## TG 55:4

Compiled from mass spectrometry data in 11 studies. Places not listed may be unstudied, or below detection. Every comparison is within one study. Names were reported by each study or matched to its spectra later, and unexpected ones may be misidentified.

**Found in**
- blood plasma (Homo sapiens): 2 studies
- young adult (Caenorhabditis elegans): 1 study
- adult (Caenorhabditis elegans): 1 study
- Huh7 cells (Homo sapiens): 1 study
- heart left ventricle (Homo sapiens): 1 study
- breast milk (Homo sapiens): 1 study
- esophageal squamous cell carcinoma cells (Homo sapiens): 1 study
- blood serum (Homo sapiens): 1 study
- monocyte-derived macrophages (Homo sapiens with Mycobacterium tuberculosis): 1 study
- berry (Vitis vinifera): 1 study